Phenolic compounds identified in whole berries of Vitis vinifera cv. Tocai Friulano

Whole berries of the white wine grape Tocai Friulano were sampled from field vines in north-east Italy. The samples spanned from early berry development to harvest and came from both irrigated vines and vines left under water deficit during a prolonged drought. Phenolic compounds were measured with a targeted liquid chromatography–tandem mass spectrometry method that identifies each compound against a reference standard.

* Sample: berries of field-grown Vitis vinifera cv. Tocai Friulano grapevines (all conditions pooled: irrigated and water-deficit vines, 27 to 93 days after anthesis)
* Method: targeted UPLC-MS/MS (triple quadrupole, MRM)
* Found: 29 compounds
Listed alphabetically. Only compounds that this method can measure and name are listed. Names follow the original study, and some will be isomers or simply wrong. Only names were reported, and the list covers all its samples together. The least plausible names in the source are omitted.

* Caffeic acid
* Caftaric acid
* Catechin
* cis-Piceid
* cis-Resveratrol
* Coumaric acid
* Coutaric acid
* Ellagic acid
* Epicatechin
* Epicatechin gallate
* Epigallocatechin
* Epigallocatechin gallate
* epsilon-Viniferin
* Fertaric acid
* Gallic acid
* Gallocatechin
* Kaempferol glucoside
* Methyl gallate
* Pallidol
* Piceatannol
* Procyanidin B1
* Procyanidin B2
* Procyanidin B3
* Quercetin glucoside
* Quercetin glucuronide
* Resveratrol
* Rutin
* trans-Astringin
* trans-Piceid

The list covers the main phenolic families of grapes: tartaric esters of hydroxycinnamic acids (caftaric, coutaric and fertaric acids), flavan-3-ols and procyanidin dimers, flavonol glycosides, and a broad set of stilbenes including resveratrol, piceid, astringin, piceatannol, epsilon-viniferin and pallidol. Whole berries include seeds and skins, so flavan-3-ols and their gallates may come largely from those tissues and not from the pulp.